**Leu-Gly**

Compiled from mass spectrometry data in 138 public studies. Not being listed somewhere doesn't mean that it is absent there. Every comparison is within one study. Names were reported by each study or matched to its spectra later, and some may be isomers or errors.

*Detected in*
feces (Mus musculus); 10 studies
liver (Mus musculus); 9 studies
feces (Homo sapiens); 8 studies
blood serum (Homo sapiens); 7 studies
blood plasma (Homo sapiens); 6 studies
cecal contents (Mus musculus); 3 studies
rumen fluid (Bos taurus); 2 studies
blood serum (Mus musculus); 2 studies
colon contents (Mus musculus); 2 studies
colon (Mus musculus); 2 studies
skeletal muscle (Mus musculus); 2 studies
quadriceps muscle (Mus musculus); 2 studies
brain (Mus musculus); 2 studies
cecal content (Rattus norvegicus); 2 studies
intestinal contents (Acrossocheilus fasciatus); 1 study
salivary gland (Aedes aegypti); 1 study
cultured cells (Alexandrium pacificum); 1 study
leaf (Amaranthus caudatus); 1 study
seed (Amaranthus caudatus); 1 study
leaf (Amaranthus cruentus); 1 study
seed (Amaranthus cruentus); 1 study
leaf (Amaranthus hypochondriacus); 1 study
seed (Amaranthus hypochondriacus); 1 study
feces (Andrias davidianus); 1 study
whole body (Anopheles coluzzii with Plasmodium falciparum); 1 study
leaf (Arabidopsis thaliana); 1 study
leaf (Arabidopsis thaliana with Botrytis cinerea); 1 study
whole plant (Arabidopsis thaliana); 1 study
fruiting body (Auricularia heimuer); 1 study
coelomic fluid (Azumapecten farreri); 1 study
taproot (Beta vulgaris); 1 study
rumen fluid (Bos grunniens); 1 study
jejunum (Bos grunniens); 1 study
jejunum (Bos grunniens with Escherichia coli); 1 study
jejunum (Bos grunniens with Escherichia coli with Pediococcus pentosaceus); 1 study
blood plasma (Bos taurus); 1 study
rectal contents (Bos taurus); 1 study
blood serum (Bos taurus); 1 study
tea infusion (Camellia sinensis); 1 study
rumen fluid (Capra hircus); 1 study
leaf (Chimonobambusa quadrangularis); 1 study
intestine (Ctenopharyngodon idella); 1 study
hindgut (Cyprinus carpio); 1 study
hindgut (Cyprinus carpio with Aeromonas hydrophila); 1 study
tuber (Dioscorea polystachya); 1 study
bulbil (Dioscorea polystachya); 1 study
hepatopancreas (Eriocheir sinensis); 1 study
feces (Felis catus); 1 study
mycelium (Fusarium oxysporum); 1 study
cecal contents (Gallus gallus); 1 study
jejunal contents (Gallus gallus); 1 study
cultured cells (Helicobacter pylori); 1 study
HONE-1 cells (Homo sapiens); 1 study
colorectal tumor (Homo sapiens); 1 study
colostrum (Homo sapiens); 1 study
left atrial appendage (Homo sapiens); 1 study
saliva (Homo sapiens); 1 study
skin fibroblasts (Homo sapiens); 1 study
biliary organoids (Homo sapiens); 1 study
bronchial epithelial lining fluid (Homo sapiens); 1 study
sputum (Homo sapiens); 1 study
PC-3M cells (Homo sapiens); 1 study
skin (Homo sapiens); 1 study
patient-derived xenograft tumor (Homo sapiens with Mus musculus); 1 study
breast tumor (Homo sapiens); 1 study
leukocytes (Homo sapiens); 1 study
MCF-7 cells (Homo sapiens); 1 study
glioblastoma xenograft (Homo sapiens with Mus musculus); 1 study
pancreas (Homo sapiens); 1 study
Panc 10.05 cells (Homo sapiens); 1 study
cultured cells (Klebsiella pneumoniae); 1 study
colon (Macaca fascicularis); 1 study
heart left ventricle (Mus musculus); 1 study
RAW264.7 cells (Mus musculus); 1 study
hepatocellular carcinoma (Mus musculus); 1 study
MSIE cells (Mus musculus); 1 study
gastrocnemius muscle (Mus musculus); 1 study
lung (Mus musculus); 1 study
colonic contents (Mus musculus); 1 study
gut contents (Mus musculus); 1 study
intestinal contents (Mus musculus); 1 study
intestinal contents (Mus musculus with Escherichia coli); 1 study
visceral white adipose tissue (Mus musculus); 1 study
embryonic stem cells (Mus musculus); 1 study
placenta (Mus musculus); 1 study
embryonic fibroblasts (Mus musculus); 1 study
bone marrow-derived macrophages (Mus musculus); 1 study
striatum (Mus musculus); 1 study
heart (Mus musculus); 1 study
longissimus dorsi muscle (Oryctolagus cuniculus); 1 study
colonic contents (Ovis aries); 1 study
feces (Ovis aries); 1 study
rumen contents (Ovis aries); 1 study
cultured cells (Pasteurella multocida); 1 study
mycelium (Penicillium italicum); 1 study
leaf (Populus deltoides); 1 study
phloem (Populus deltoides); 1 study
cultured cells (Proteus mirabilis); 1 study
cultured cells (Pseudomonas aeruginosa); 1 study
esophagus (Rattus norvegicus); 1 study
blood serum (Rattus norvegicus); 1 study
feces (Rattus norvegicus); 1 study
cultured cells (Saccharomyces cerevisiae); 1 study
liver (Silurus meridionalis); 1 study
intestinal contents (Siniperca chuatsi); 1 study
fruit (Solanum lycopersicum); 1 study
blood serum (Sus scrofa); 1 study
cecal content (Sus scrofa); 1 study
colon contents (Sus scrofa); 1 study
jejunum (Sus scrofa); 1 study
heart (Sus scrofa); 1 study
leaf (Triticum aestivum); 1 study

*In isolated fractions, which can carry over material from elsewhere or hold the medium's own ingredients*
cell suspension culture, soluble fraction (Arabidopsis thaliana); 1 study
cultured cells, culture medium (Enterococcus faecalis); 1 study
cultured cells, culture medium (Enterococcus faecium); 1 study
cultured cells, culture medium (Marinobacter adhaerens); 1 study
cultured cells, culture medium (Morganella morganii); 1 study
cultured cells, culture medium (Proteus mirabilis); 1 study
cultured cells, culture medium (Providencia stuartii); 1 study
cultured cells, culture medium (Rhizopus microsporus); 1 study

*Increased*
maturation stage (about 175-180 days) vs expansion stage (115 days), in bulbils of field-grown Tiegun yam (Dioscorea polystachya): 1.6-fold (n=6)
Pkm2 knockout (4-hydroxytamoxifen-induced Cre-ER) vs wild type, in immortalized mouse embryonic fibroblasts (Pkm2 floxed, Cre-ER): 3.3-fold (n=4)
1% mucin in drinking water (1 month) vs normal water, in feces of male C57BL/6N mice: 2.3-fold (n=5)
inflammatory bowel disease vs healthy controls, in human feces: 3.3-fold (n=43)
black rice varieties vs red rice varieties, in mature unmilled grains of Asian rice (Oryza sativa) varieties: 3.2-fold (n=24)
ErbB2 knock-in plus ERRα knockout vs wild type, in hearts of 15-week-old male FVB mice: 3-fold (n=8)
cultivar Emerald Tassels vs Coral Fountain, in leaves of 2-month-old greenhouse-grown Amaranthus caudatus plants: 4.8-fold (n=3)
cultivar Hopi Red Dye vs Golden Giant, in leaves of 2-month-old greenhouse-grown Amaranthus cruentus plants: 6.1-fold (n=3)
cigarette smoke vs filtered air, 6 months, in lung of female ApoE-/- mice: 2.1-fold (n=9)
Hi-MYC vs wild type, both on control diet, in dorsolateral prostate lobes of 24-week-old FVB mice: 3.4-fold (n=6)
Hi-MYC vs wild type, both on high-fat diet, in dorsolateral prostate lobes of 24-week-old FVB mice: 2.3-fold (n=6)

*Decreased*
expansion stage (115 days) vs initiation stage (70 days), in bulbils of field-grown Tiegun yam (Dioscorea polystachya): 15-fold (n=6)
Sphingomonas paucimobilis-conditioned vs uninoculated LB medium, in LB broth culture supernatant for Sphingomonas paucimobilis: 4.8-fold (n=3)
antibiotic treatment vs untreated, in feces of female C57BL/6J mice: 2.2-fold (n=8)
high-fat high-sucrose diet vs low-fat low-sucrose diet, in liver of C57BL/6 mice: 1.8-fold (n=8)
smoking cessation after 3 months vs continued cigarette smoke, 6 months, in lung of female ApoE-/- mice: 2.1-fold (n=9)
2 mM butyrate (2 days) vs untreated, in immortalized mouse small intestinal epithelial (MSIE) cells: 2.2-fold (n=4)
KMT9α siRNA knockdown vs control siRNA (72 h), in human PC-3M prostate cancer cells: 2.6-fold (n=6)
acute wound edge day 1 vs unwounded skin, in skin biopsies from the lower leg of older human adults: 1.7-fold (n=13)
acute wound edge day 7 vs unwounded skin, in skin biopsies from the lower leg of older human adults: 3.4-fold (n=13)
chronic venous ulcer edge vs unwounded skin, in skin biopsies from the lower leg of older human adults: 2.4-fold (n=9)
storage at 12 °C vs 5 °C, both for 40 d, in taproots of greenhouse-grown sugarbeet (Beta vulgaris) plants: 1.6-fold (n=6)